Methylglyoxal-derived metabolite adducts in GLO2-knockout versus wild-type human HEK293 cells

Glyoxalase 1 converts the hemithioacetal that methylglyoxal, a reactive by-product of glycolysis, forms with glutathione into S-D-lactoylglutathione. Glyoxalase 2 (GLO2, also called HAGH) then hydrolyses it to D-lactate and free glutathione. HEK293 cells lacking GLO2 and their parental wild-type line were each exposed to 1 mM unlabelled methylglyoxal for 6 hours. Lactoylated amino acids and other methylglyoxal adducts were then measured by untargeted reverse-phase LC-MS in negative ion mode.

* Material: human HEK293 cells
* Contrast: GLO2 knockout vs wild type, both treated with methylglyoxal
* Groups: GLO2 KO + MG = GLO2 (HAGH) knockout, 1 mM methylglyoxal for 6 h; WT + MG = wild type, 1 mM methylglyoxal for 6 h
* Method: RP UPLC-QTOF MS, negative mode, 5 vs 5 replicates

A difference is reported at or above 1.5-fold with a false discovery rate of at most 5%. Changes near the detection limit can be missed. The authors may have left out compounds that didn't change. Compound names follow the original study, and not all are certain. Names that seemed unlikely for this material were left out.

Of 12 compounds compared, 12 were higher and none lower in “GLO2 KO + MG” than in “WT + MG”.

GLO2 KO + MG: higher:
metabolite,factor,same direction in,q
D-Lactoyl-methionine,55x,5/5,2e-10
D-Lactoyl-phenylalanine,48x,5/5,3e-11
D-Lactoyl-leucine,33x,5/5,5e-11
D-Lactoyl-glutamine,27x,5/5,5e-11
D-Lactoyl-valine,27x,5/5,1e-08
D-Lactoyl-glutamic acid,21x,5/5,8e-10
D-Lactoyl-homocysteine,16x,5/5,2e-10
D-Lactoyl-threonine,15x,5/5,6e-08
D-Lactoyl-cysteine,14x,5/5,2e-07
L-Lactoyl-cysteine,7.3x,5/5,3e-07
Carboxyethylarginine,2.6x,5/5,0.0004
MG-H1,2.4x,5/5,0.0001

The D-lactoyl amino acids rise the most, roughly 14- to 55-fold, which fits lactoylglutathione building up and passing its lactoyl group to free amino acids when GLO2 is missing. Adducts formed directly from methylglyoxal (L-lactoyl-cysteine, carboxyethylarginine and the arginine hydroimidazolone MG-H1) rise less. The knockout is a single engineered line compared with its parental cells.